**Cecal metabolite levels across C57BL/6 mice from four commercial vendors**

Female C57BL/6 mice of the same inbred strain were bought from Taconic, Jackson, Charles River and Envigo and kept on one chow for a week before cecal contents were collected for untargeted mass spectrometry. Colonies from different vendors carry different gut bacteria. Mice from Charles River and Envigo develop very high parasite loads after Plasmodium yoelii 17XNL infection, while Jackson mice and the Taconic mice used here, from a resistant barrier unit, resist this.

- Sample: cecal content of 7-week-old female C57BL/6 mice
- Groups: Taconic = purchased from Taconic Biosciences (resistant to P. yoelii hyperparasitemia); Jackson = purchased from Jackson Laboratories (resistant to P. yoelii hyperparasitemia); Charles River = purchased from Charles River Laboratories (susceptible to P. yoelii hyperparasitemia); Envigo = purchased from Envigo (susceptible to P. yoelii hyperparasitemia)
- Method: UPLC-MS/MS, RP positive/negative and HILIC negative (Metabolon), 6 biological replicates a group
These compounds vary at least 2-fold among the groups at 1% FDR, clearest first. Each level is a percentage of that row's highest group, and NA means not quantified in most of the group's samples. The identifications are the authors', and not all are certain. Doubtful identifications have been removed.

- Hydrocinnamic acid [Taconic = <1, Jackson = 65, Charles River = 100, Envigo = 57]
- Enterolactone [Taconic = <1, Jackson = 21, Charles River = 90, Envigo = 100]
- Oxindole [Taconic = 2, Jackson = 58, Charles River = 7, Envigo = 100]
- 2-Piperidone [Taconic = 100, Jackson = 5, Charles River = 3, Envigo = 2]
- Dihydrocaffeic acid [Taconic = 100, Jackson = 7, Charles River = 3, Envigo = 2]
- Valeric acid [Taconic = 4, Jackson = 64, Charles River = 86, Envigo = 100]
- Ethylmalonic acid [Taconic = 100, Jackson = 3, Charles River = 4, Envigo = 4]
- Desaminotyrosine [Taconic = 100, Jackson = 3, Charles River = 5, Envigo = 3]
- N-Acetylisoleucine [Taconic = 100, Jackson = 8, Charles River = 10, Envigo = 6]
- Malonic acid [Taconic = 100, Jackson = 11, Charles River = 9, Envigo = 8]
- N-Acetylmethionine [Taconic = 100, Jackson = 14, Charles River = 12, Envigo = 7]
- Indole-3-carboxylic acid [Taconic = 7, Jackson = 100, Charles River = 64, Envigo = 64]
- Genistein [Taconic = 100, Jackson = 24, Charles River = 7, Envigo = 4]
- 3-(3-Hydroxyphenyl)propanoic acid [Taconic = 100, Jackson = 3, Charles River = 8, Envigo = 4]
- 4-Guanidinobutanoic acid [Taconic = 100, Jackson = 10, Charles River = 15, Envigo = 11]
- AMP [Taconic = 2, Jackson = 7, Charles River = 21, Envigo = 100]
- N-Acetylleucine [Taconic = 100, Jackson = 13, Charles River = 15, Envigo = 10]
- dCMP [Taconic = 7, Jackson = 12, Charles River = 100, Envigo = 45]
- N-Acetylphenylalanine [Taconic = 100, Jackson = 14, Charles River = 16, Envigo = 11]
- Adenine [Taconic = 2, Jackson = 2, Charles River = 23, Envigo = 100]
- 4-Hydroxyphenyllactic acid [Taconic = 100, Jackson = 15, Charles River = 13, Envigo = 6]
- Tauromuricholic acid [Taconic = 100, Jackson = 23, Charles River = 27, Envigo = 2]
- Dodecanedioic acid [Taconic = 12, Jackson = 7, Charles River = 16, Envigo = 100]
- dAMP [Taconic = 9, Jackson = 5, Charles River = 100, Envigo = 62]
- N-Acetylhistamine [Taconic = 86, Jackson = 100, Charles River = 9, Envigo = 5]
- N-Acetylvaline [Taconic = 100, Jackson = 10, Charles River = 12, Envigo = 10]
- 6-Oxolithocholic acid [Taconic = 6, Jackson = 63, Charles River = 50, Envigo = 100]
- Gentisic acid [Taconic = 86, Jackson = 100, Charles River = 13, Envigo = 6]
- N6-Carboxymethyllysine [Taconic = 100, Jackson = 16, Charles River = 20, Envigo = 16]
- Glycerophosphocholine [Taconic = 26, Jackson = 100, Charles River = 8, Envigo = 8]
- 2-Hydroxy-3-methylbutyric acid [Taconic = 100, Jackson = 10, Charles River = 10, Envigo = 4]
- Daidzein [Taconic = 100, Jackson = 7, Charles River = 15, Envigo = 6]
- GABA [Taconic = 100, Jackson = 23, Charles River = 21, Envigo = 16]
- N-Acetylcadaverine [Taconic = 100, Jackson = 52, Charles River = 16, Envigo = 11]
- Adenosine [Taconic = 4, Jackson = 4, Charles River = 23, Envigo = 100]
- Tauroursodeoxycholic acid [Taconic = 100, Jackson = 29, Charles River = 24, Envigo = 4]
- Deoxyadenosine [Taconic = 5, Jackson = 7, Charles River = 58, Envigo = 100]
- Histamine [Taconic = 77, Jackson = 100, Charles River = 17, Envigo = 7]
- N-Acetylputrescine [Taconic = 100, Jackson = 16, Charles River = 14, Envigo = 12]
- N-Acetyltyrosine [Taconic = 100, Jackson = 12, Charles River = 16, Envigo = 12]
- N-Formylmethionine [Taconic = 100, Jackson = 28, Charles River = 20, Envigo = 14]
- 3-(3-Hydroxyphenyl)propionic acid sulfate [Taconic = 100, Jackson = 26, Charles River = 13, Envigo = 4]
- N-Acetyltryptophan [Taconic = 100, Jackson = 14, Charles River = 13, Envigo = 16]
- 7-Methylguanine [Taconic = 100, Jackson = 12, Charles River = 14, Envigo = 11]
- Indolelactic acid [Taconic = 47, Jackson = 100, Charles River = 16, Envigo = 7]
- Sulfate (tentative) [Taconic = 100, Jackson = 83, Charles River = 94, Envigo = 17]
- Pyruvic acid [Taconic = 19, Jackson = 100, Charles River = 17, Envigo = 14]
- Syringic acid [Taconic = 100, Jackson = 9, Charles River = 11, Envigo = 9]
- N-Acetylserine [Taconic = 15, Jackson = 10, Charles River = 100, Envigo = 51]
- Glycerophosphoglycerol [Taconic = 31, Jackson = 100, Charles River = 43, Envigo = 11]
- Trimethylamine N-oxide [Taconic = 100, Jackson = 25, Charles River = 28, Envigo = 11]
- Galacturonic acid [Taconic = 12, Jackson = 66, Charles River = 100, Envigo = 50]
- Anserine [Taconic = 24, Jackson = 100, Charles River = 35, Envigo = 31]
- Dimethylglycine [Taconic = 13, Jackson = 41, Charles River = 100, Envigo = 86]
- Formiminoglutamic acid [Taconic = 100, Jackson = 21, Charles River = 26, Envigo = 14]
- Gly-Ile [Taconic = 100, Jackson = 39, Charles River = 27, Envigo = 18]
- 3-Aminoisobutyric acid [Taconic = 100, Jackson = 81, Charles River = 13, Envigo = 17]
- Maltose [Taconic = 8, Jackson = 17, Charles River = 10, Envigo = 100]
- Fucose [Taconic = 100, Jackson = 21, Charles River = 14, Envigo = 20]
- NMN [Taconic = 100, Jackson = 7, Charles River = 8, Envigo = 18]
- 2-Hydroxyisocaproic acid [Taconic = 100, Jackson = 9, Charles River = 19, Envigo = 10]
- Sebacic acid [Taconic = 21, Jackson = 44, Charles River = 88, Envigo = 100]
- N-Acetylmethionine sulfoxide [Taconic = 100, Jackson = 36, Charles River = 30, Envigo = 15]
- Cytosine [Taconic = 16, Jackson = 36, Charles River = 100, Envigo = 33]
- Pentadecanoic acid [Taconic = 20, Jackson = 77, Charles River = 76, Envigo = 100]
- N1-Methyl-2-pyridone-5-carboxamide [Taconic = 100, Jackson = 16, Charles River = 7, Envigo = 9]
- Imidazoleacetic acid [Taconic = 100, Jackson = 52, Charles River = 28, Envigo = 17]
- Glutaric acid [Taconic = 21, Jackson = 80, Charles River = 65, Envigo = 100]
- Phenyllactic acid [Taconic = 100, Jackson = 22, Charles River = 22, Envigo = 12]
- 2-Hydroxy-3-methylpentanoic acid [Taconic = 100, Jackson = 10, Charles River = 23, Envigo = 13]
- D-Urobilin [Taconic = 100, Jackson = 18, Charles River = 20, Envigo = 15]
- Asparagine [Taconic = 100, Jackson = 24, Charles River = 14, Envigo = 19]
- Guanosine [Taconic = 19, Jackson = 100, Charles River = 67, Envigo = 59]
- Hyodeoxycholic acid [Taconic = 15, Jackson = 42, Charles River = 60, Envigo = 100]
- S-Sulfocysteine [Taconic = 100, Jackson = 39, Charles River = 34, Envigo = 27]
- Gly-Val [Taconic = 100, Jackson = 46, Charles River = 36, Envigo = 23]
- Isobutyrylglycine [Taconic = 100, Jackson = 14, Charles River = 27, Envigo = 24]
- N-Acetyltaurine [Taconic = 100, Jackson = 28, Charles River = 20, Envigo = 12]
- Malic acid [Taconic = 20, Jackson = 67, Charles River = 100, Envigo = 51]
- Imidazolepropionic acid [Taconic = 100, Jackson = 26, Charles River = 7, Envigo = 6]
- Nicotinic acid riboside [Taconic = 100, Jackson = 77, Charles River = 66, Envigo = 22]
- Cys-Gly [Taconic = 100, Jackson = 37, Charles River = 31, Envigo = 29]
- Taurocholenate sulfate (tentative) [Taconic = 100, Jackson = 48, Charles River = 15, Envigo = 6]
- Phosphocholine [Taconic = 100, Jackson = 20, Charles River = 98, Envigo = 20]
- N2-Acetyllysine [Taconic = 100, Jackson = 26, Charles River = 41, Envigo = 22]
- Histidine [Taconic = 100, Jackson = 74, Charles River = 44, Envigo = 25]
- Maltotriose [Taconic = 29, Jackson = 20, Charles River = 14, Envigo = 100]
- Isovalerylglycine [Taconic = 100, Jackson = 21, Charles River = 30, Envigo = 25]
- N-Acetyl-3-methylhistidine (tentative) [Taconic = 25, Jackson = 100, Charles River = 60, Envigo = 37]
- Lithocholic acid [Taconic = 19, Jackson = 100, Charles River = 69, Envigo = 82]
- Vanillic acid [Taconic = 100, Jackson = 15, Charles River = 24, Envigo = 19]
- PE 16:0_18:2 [Taconic = 100, Jackson = 30, Charles River = 64, Envigo = 64]
- Galactonic acid [Taconic = 100, Jackson = 19, Charles River = 32, Envigo = 19]
- Gly-Leu [Taconic = 100, Jackson = 72, Charles River = 47, Envigo = 27]
- Valine [Taconic = 100, Jackson = 72, Charles River = 52, Envigo = 30]
- N5-Acetylornithine [Taconic = 24, Jackson = 53, Charles River = 100, Envigo = 52]
- Sulfocholic acid [Taconic = 11, Jackson = 82, Charles River = 100, Envigo = 39]
- Chrysoeriol [Taconic = 100, Jackson = 32, Charles River = 25, Envigo = 12]
- Deoxyinosine [Taconic = 26, Jackson = 23, Charles River = 100, Envigo = 18]
- Ergothioneine [Taconic = 22, Jackson = 38, Charles River = 100, Envigo = 27]
- Agmatine [Taconic = 100, Jackson = 42, Charles River = 16, Envigo = 16]
- 4-Hydroxymandelic acid [Taconic = 100, Jackson = 44, Charles River = 28, Envigo = 29]
- Stachydrine [Taconic = 100, Jackson = 34, Charles River = 54, Envigo = 26]
- Naringenin [Taconic = 91, Jackson = 100, Charles River = 23, Envigo = 14]
- Indole-3-propionic acid [Taconic = 27, Jackson = 61, Charles River = 100, Envigo = 85]
- 3-Hydroxy-3-methylglutaric acid [Taconic = 100, Jackson = 31, Charles River = 27, Envigo = 14]
- N-Acetyl-1-methylhistidine (tentative) [Taconic = 100, Jackson = 23, Charles River = 23, Envigo = 22]
- 5-Aminopentanoic acid [Taconic = 100, Jackson = 48, Charles River = 47, Envigo = 32]
- Taurodeoxycholic acid [Taconic = 21, Jackson = 43, Charles River = 100, Envigo = 17]
- N-Acetylthreonine [Taconic = 28, Jackson = 21, Charles River = 100, Envigo = 44]
- CMP [Taconic = 15, Jackson = 25, Charles River = 51, Envigo = 100]
- Dehydrolithocholic acid [Taconic = 19, Jackson = 100, Charles River = 77, Envigo = 64]
- Fumaric acid [Taconic = 20, Jackson = 23, Charles River = 100, Envigo = 74]
- N,N'-Diacetylchitobiose [Taconic = 100, Jackson = 26, Charles River = 90, Envigo = 34]
- 1,5-Anhydroglucitol [Taconic = 100, Jackson = 37, Charles River = 34, Envigo = 20]
- CAR 14:1 (tentative) [Taconic = 94, Jackson = 77, Charles River = 100, Envigo = 13]
- LPC 18:2 [Taconic = 27, Jackson = 100, Charles River = 85, Envigo = 60]
- Arabonic acid or Xylonic acid [Taconic = 100, Jackson = 41, Charles River = 40, Envigo = 29]
- Methionine [Taconic = 100, Jackson = 76, Charles River = 54, Envigo = 35]
- N2,N6-Diacetyllysine [Taconic = 100, Jackson = 20, Charles River = 40, Envigo = 42]
- 4-Methyl-5-thiazoleethanol [Taconic = 29, Jackson = 100, Charles River = 42, Envigo = 79]
- CAR 16:1 (tentative) [Taconic = 100, Jackson = 49, Charles River = 56, Envigo = 19]
- LPC 16:0 [Taconic = 29, Jackson = 100, Charles River = 63, Envigo = 72]
- Glycitein [Taconic = 100, Jackson = 28, Charles River = 41, Envigo = 20]
- Leucine [Taconic = 100, Jackson = 79, Charles River = 55, Envigo = 35]
- CAR 2:0 [Taconic = 100, Jackson = 35, Charles River = 37, Envigo = 34]
- N-Acetylcitrulline [Taconic = 25, Jackson = 11, Charles River = 100, Envigo = 24]
- Isoleucine [Taconic = 100, Jackson = 75, Charles River = 52, Envigo = 36]
- CAR 18:2 (tentative) [Taconic = 100, Jackson = 40, Charles River = 58, Envigo = 20]
- N-Acetylmuramic acid [Taconic = 41, Jackson = 100, Charles River = 89, Envigo = 27]
- Thymidine [Taconic = 47, Jackson = 39, Charles River = 100, Envigo = 33]
- Mesobilirubinogen [Taconic = 100, Jackson = 15, Charles River = 28, Envigo = 35]
- N-Methylproline [Taconic = 56, Jackson = 74, Charles River = 100, Envigo = 27]
- Tyr-Gly [Taconic = 100, Jackson = 53, Charles River = 39, Envigo = 26]
- 3-Methyladipic acid [Taconic = 33, Jackson = 26, Charles River = 100, Envigo = 84]
- Deoxycytidine [Taconic = 71, Jackson = 31, Charles River = 100, Envigo = 24]
- Cysteic acid [Taconic = 38, Jackson = 100, Charles River = 85, Envigo = 34]
- Citrulline [Taconic = 35, Jackson = 90, Charles River = 100, Envigo = 77]
- Saccharopine [Taconic = 100, Jackson = 34, Charles River = 72, Envigo = 23]
- Xanthurenic acid [Taconic = 100, Jackson = 26, Charles River = 39, Envigo = 26]
- Taurocholic acid [Taconic = 100, Jackson = 34, Charles River = 68, Envigo = 13]
- 3-Hydroxyhexanoic acid [Taconic = 62, Jackson = 100, Charles River = 29, Envigo = 41]
- Allothreonine [Taconic = 25, Jackson = 100, Charles River = 69, Envigo = 50]
- gamma-Glu-Gly [Taconic = 100, Jackson = 32, Charles River = 50, Envigo = 24]
- Phe-Ala [Taconic = 100, Jackson = 65, Charles River = 42, Envigo = 18]
- N-Acetylarginine [Taconic = 100, Jackson = 37, Charles River = 50, Envigo = 35]
- Trigonelline [Taconic = 100, Jackson = 13, Charles River = 29, Envigo = 17]
- Ornithine [Taconic = 31, Jackson = 45, Charles River = 100, Envigo = 52]
- N-Acetyl-beta-glucosaminylamine [Taconic = 100, Jackson = 51, Charles River = 39, Envigo = 29]
- 2-Aminoadipic acid [Taconic = 100, Jackson = 67, Charles River = 35, Envigo = 36]
- Serine [Taconic = 100, Jackson = 71, Charles River = 53, Envigo = 38]
- Glutamine [Taconic = 100, Jackson = 58, Charles River = 52, Envigo = 35]
- 7-Ketolithocholic acid [Taconic = 28, Jackson = 90, Charles River = 100, Envigo = 77]
- Undecanedioic acid [Taconic = 33, Jackson = 33, Charles River = 74, Envigo = 100]
- Thioproline [Taconic = 100, Jackson = 88, Charles River = 49, Envigo = 32]
- Valerylglycine [Taconic = 100, Jackson = 33, Charles River = 44, Envigo = 28]
- Xylose [Taconic = 24, Jackson = 54, Charles River = 100, Envigo = 24]
- Nicotinamide [Taconic = 28, Jackson = 18, Charles River = 16, Envigo = 100]
- Guanine [Taconic = 41, Jackson = 79, Charles River = 100, Envigo = 70]
- Mead acid [Taconic = 22, Jackson = 33, Charles River = 49, Envigo = 100]
- Xanthosine [Taconic = 30, Jackson = 100, Charles River = 93, Envigo = 48]
- 3-Hydroxymyristic acid [Taconic = 37, Jackson = 65, Charles River = 100, Envigo = 82]
- N-Acetylaspartic acid [Taconic = 100, Jackson = 56, Charles River = 81, Envigo = 30]
- Lactic acid [Taconic = 36, Jackson = 100, Charles River = 59, Envigo = 20]
- Pseudouridine [Taconic = 26, Jackson = 100, Charles River = 88, Envigo = 49]
- 6-Hydroxynicotinic acid [Taconic = 27, Jackson = 59, Charles River = 100, Envigo = 84]
- 3-Methylhistidine [Taconic = 38, Jackson = 56, Charles River = 100, Envigo = 59]
- Arginine [Taconic = 100, Jackson = 68, Charles River = 42, Envigo = 32]
- Sedoheptulose [Taconic = 54, Jackson = 99, Charles River = 100, Envigo = 32]
- His-Ala [Taconic = 100, Jackson = 74, Charles River = 53, Envigo = 31]
- Tricarballylic acid [Taconic = 34, Jackson = 100, Charles River = 94, Envigo = 63]
- 2-Hydroxypalmitic acid [Taconic = 100, Jackson = 23, Charles River = 40, Envigo = 31]
- Thymine [Taconic = 71, Jackson = 60, Charles River = 100, Envigo = 23]
- N-Acetylalanine [Taconic = 100, Jackson = 47, Charles River = 52, Envigo = 40]
- LPC 18:1 [Taconic = 39, Jackson = 100, Charles River = 91, Envigo = 73]
- Deoxyuridine [Taconic = 47, Jackson = 49, Charles River = 100, Envigo = 25]
- Kynurenic acid [Taconic = 100, Jackson = 38, Charles River = 61, Envigo = 40]
- CAR 3:0;DC [Taconic = 100, Jackson = 47, Charles River = 20, Envigo = 31]
- Taurine [Taconic = 86, Jackson = 100, Charles River = 55, Envigo = 29]
- Gulonic acid (tentative) [Taconic = 100, Jackson = 34, Charles River = 39, Envigo = 24]
- PC 18:2_18:2 [Taconic = 27, Jackson = 100, Charles River = 58, Envigo = 32]
- FA 20:3 [Taconic = 100, Jackson = 58, Charles River = 73, Envigo = 27]
- LPE 18:2 (tentative) [Taconic = 36, Jackson = 100, Charles River = 93, Envigo = 87]
- PE 16:0_18:1 [Taconic = 64, Jackson = 34, Charles River = 84, Envigo = 100]
- 3-Ureidopropionic acid [Taconic = 100, Jackson = 46, Charles River = 38, Envigo = 22]
- Pantetheine 4'-phosphate [Taconic = 22, Jackson = 78, Charles River = 100, Envigo = 35]
- Glycerophosphoethanolamine [Taconic = 33, Jackson = 100, Charles River = 43, Envigo = 56]
- Riboflavin [Taconic = 100, Jackson = 67, Charles River = 70, Envigo = 33]
- Phenylacetic acid [Taconic = 44, Jackson = 36, Charles River = 93, Envigo = 100]
- Enterodiol [Taconic = 32, Jackson = 70, Charles River = 100, Envigo = 29]
- FAD [Taconic = 30, Jackson = 34, Charles River = 100, Envigo = 69]
- Glycerophosphoinositol (tentative) [Taconic = 62, Jackson = 75, Charles River = 100, Envigo = 33]
- gamma-Glu-Val [Taconic = 100, Jackson = 54, Charles River = 43, Envigo = 32]
- gamma-Glu-His [Taconic = 100, Jackson = 60, Charles River = 58, Envigo = 36]
- 4-Hydroxybenzoic acid [Taconic = 100, Jackson = 25, Charles River = 58, Envigo = 36]
- Thr-Phe [Taconic = 24, Jackson = 81, Charles River = 100, Envigo = 54]
- 5-Methylcytosine [Taconic = 96, Jackson = 100, Charles River = 30, Envigo = 37]
- PC 18:1_18:2 (tentative) [Taconic = 33, Jackson = 100, Charles River = 63, Envigo = 44]
- gamma-Glu-Leu [Taconic = 58, Jackson = 78, Charles River = 100, Envigo = 36]
- Methylsuccinic acid [Taconic = 39, Jackson = 69, Charles River = 100, Envigo = 69]
- Xanthine [Taconic = 36, Jackson = 70, Charles River = 100, Envigo = 45]
- PE 16:0_20:4 (tentative) [Taconic = 71, Jackson = 40, Charles River = 100, Envigo = 90]
- 2-Hydroxystearic acid [Taconic = 100, Jackson = 34, Charles River = 65, Envigo = 40]
- Isovaleric acid [Taconic = 38, Jackson = 33, Charles River = 50, Envigo = 100]
- Val-Gln [Taconic = 100, Jackson = 89, Charles River = 73, Envigo = 40]
- Glycerol 3-phosphate [Taconic = 33, Jackson = 77, Charles River = 100, Envigo = 93]
- CAR 14:0 [Taconic = 86, Jackson = 35, Charles River = 100, Envigo = 37]
- Apigenin [Taconic = 100, Jackson = 96, Charles River = 55, Envigo = 33]
- LPE 16:0 [Taconic = 36, Jackson = 50, Charles River = 86, Envigo = 100]
- 3beta-Hydroxy-5-cholestenoic acid [Taconic = 29, Jackson = 56, Charles River = 69, Envigo = 100]
- LPG 18:0 [Taconic = 37, Jackson = 88, Charles River = 66, Envigo = 100]
- MG 15:0 [Taconic = 38, Jackson = 74, Charles River = 86, Envigo = 100]
- LPE 18:1 [Taconic = 43, Jackson = 71, Charles River = 90, Envigo = 100]
- Uridine [Taconic = 43, Jackson = 100, Charles River = 74, Envigo = 55]
- Leu-Gln (tentative) [Taconic = 100, Jackson = 78, Charles River = 73, Envigo = 32]
- Deoxyguanosine [Taconic = 38, Jackson = 32, Charles River = 100, Envigo = 46]
- Nicotinic acid [Taconic = 45, Jackson = 89, Charles River = 100, Envigo = 60]
- Arabinose [Taconic = 70, Jackson = 85, Charles River = 100, Envigo = 36]
- PC 16:0_18:2 [Taconic = 45, Jackson = 100, Charles River = 68, Envigo = 73]
- PC 16:0_18:1 [Taconic = 49, Jackson = 100, Charles River = 80, Envigo = 74]
- Ribitol [Taconic = 47, Jackson = 42, Charles River = 100, Envigo = 71]
- N-Formylphenylalanine [Taconic = 100, Jackson = 48, Charles River = 61, Envigo = 47]
- Mannitol or Sorbitol [Taconic = 43, Jackson = 59, Charles River = 100, Envigo = 36]
- N-Acetylproline [Taconic = 49, Jackson = 100, Charles River = 67, Envigo = 62]
- 2-Hydroxymyristic acid [Taconic = 100, Jackson = 41, Charles River = 42, Envigo = 39]
- Phenylacetylglutamine [Taconic = 100, Jackson = 93, Charles River = 50, Envigo = 43]
- Indole-3-acetic acid [Taconic = 59, Jackson = 41, Charles River = 100, Envigo = 53]
- Murideoxycholic acid [Taconic = 42, Jackson = 86, Charles River = 51, Envigo = 100]
- PC 16:0_16:0 [Taconic = 47, Jackson = 85, Charles River = 75, Envigo = 100]
- Cer 18:1;O2/16:0 [Taconic = 49, Jackson = 73, Charles River = 82, Envigo = 100]
- Cer 18:0;O2/16:0 [Taconic = 49, Jackson = 60, Charles River = 99, Envigo = 100]
- PC 18:0_18:1 [Taconic = 44, Jackson = 100, Charles River = 85, Envigo = 90]
- N-Acetylhistidine [Taconic = 60, Jackson = 48, Charles River = 100, Envigo = 63]
- Carnosine [Taconic = 100, Jackson = 55, Charles River = 50, Envigo = 53]

Taconic cecal contents are highest in many N-acetylated amino acids, in soy isoflavones such as genistein and daidzein, and in microbial phenolic acids such as desaminotyrosine and dihydrocaffeic acid. Hydrocinnamic acid and enterolactone are barely detected in Taconic samples. Adenine, adenosine and deoxynucleotides peak in the two susceptible vendors. Vendors differ in more than microbiota, including rearing conditions before purchase.